17alpha-Hydroxyprogesterone

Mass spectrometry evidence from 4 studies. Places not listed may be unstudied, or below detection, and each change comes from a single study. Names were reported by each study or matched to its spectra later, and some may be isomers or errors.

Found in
- blood serum (Homo sapiens): 3 studies
- ovary (Canis lupus familiaris): 1 study

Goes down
- folic acid supplementation vs control, in ovary of dogs: 7× (n=3)